**Salivary metabolites of adolescents with dental caries and obesity, positive-ion LC-MS**

These samples are whole saliva from adolescents aged 12 to 15 with both dental caries and obesity and without sleep deprivation. The study compared them with peers who also had sleep deprivation, to look at links between sleep loss and the oral and gut microbiota. Cold methanol/acetonitrile extracts were analysed by untargeted reverse-phase UHPLC coupled to an Orbitrap mass spectrometer in positive ion mode.

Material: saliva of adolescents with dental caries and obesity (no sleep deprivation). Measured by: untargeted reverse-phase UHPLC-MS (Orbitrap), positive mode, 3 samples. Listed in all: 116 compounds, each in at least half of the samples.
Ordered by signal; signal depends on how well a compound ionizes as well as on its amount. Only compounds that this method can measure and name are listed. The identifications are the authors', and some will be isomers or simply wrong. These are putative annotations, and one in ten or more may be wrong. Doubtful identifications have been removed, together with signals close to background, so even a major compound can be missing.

rank,molecule
1,Sucrose
2,5-Aminopentanoic acid
3,Val-Pro
4,Pro-Pro
5,Thr-Phe
6,Glu-Gly
7,Pro-Arg
8,Tyrosine
9,CAR 2:0
10,Gln-Pro
11,Arg-Phe
12,Choline
13,Phe-Ile
14,Phe-His
15,Phe-Val
16,AMP
17,Leu-Val
18,Leu-Pro
19,Lys-Phe
20,Tyr-Leu
21,Arg-Leu
22,Val-Leu
23,Phe-Tyr
24,Arginine
25,Isoamylamine
26,Leu-Gly
27,Phe-Pro
28,Phe-Phe
29,Pro-Lys
30,Tryptophan
31,Gly-Pro
32,Betaine
33,Asn-Leu
34,Ile-Arg
35,Tyr-Gln
36,LPE 20:4
37,"N1,N8-Diacetylspermidine"
38,Ser-Ile
39,Thr-Val
40,Ala-Leu
41,Proline
42,Phe-Gly
43,Histidine
44,Thr-Leu
45,Tyr-Lys
46,Ser-Pro
47,Lys-Leu
48,Ser-Val
49,Val-Arg
50,Glucosamine
51,Asn-Tyr
52,Tyr-Met
53,Gln-Tyr
54,Tyr-Gly
55,Spermidine
56,Glutamine
57,Leu-Trp
58,Putrescine
59,Gly-Leu
60,Gln-Leu
61,CAR 3:0
62,Ile-Gln
63,Ser-Tyr
64,N-Acetylputrescine
65,Lysine
66,Ala-Phe
67,"N1,N12-Diacetylspermine"
68,Tyr-Phe
69,LPE 16:1
70,Palmitoylethanolamide
71,Ala-Pro
72,Ile-Asn
73,His-Pro
74,Ser-Phe
75,N-Acetylcadaverine
76,PC 16:0_18:2
77,Val-Tyr
78,His-Ser
79,Carnitine
80,Asn-Val
81,His-Ile
82,PC 18:0_18:2
83,Phe-Ser
84,Ile-Thr
85,N1-Acetylspermidine
86,Adenine
87,Oleoyl ethanolamide
88,Val-Ala
89,Gly-Ile
90,Ornithine
91,LPE 22:6
92,LPC 18:2
93,LPE 18:1
94,CAR 4:0
95,Asp-Val
96,Spermine
97,Pro-Tyr
98,Sphingosine
99,LPC 16:0
100,Glu-Leu
101,Asp-Ile
102,Thr-Tyr
103,Val-Met
104,Lys-Val
105,Palmitoleoyl ethanolamide
106,SM 18:1;O2/18:0
107,Asp-Tyr
108,Ile-Glu
109,Phe-Glu
110,Cytidine
111,Glycerophosphocholine
112,Glu-Ile
113,Pro-Ala
114,N1-Methyl-2-pyridone-5-carboxamide
115,LPC 20:4
116,LPE 16:0

Dipeptides dominate much of the list, consistent with proteolysis of salivary and dietary proteins by oral bacteria and host enzymes. Polyamines and their acetylated forms (putrescine, spermidine, N-acetylputrescine, N1,N8-diacetylspermidine, N-acetylcadaverine) are also present. Some of these, notably putrescine and cadaverine derivatives, are commonly produced by oral microbes, while spermidine and the acetylated forms also arise from host cells. Sucrose ranks first, most likely from dietary residue in the mouth, so its level depends on recent food intake.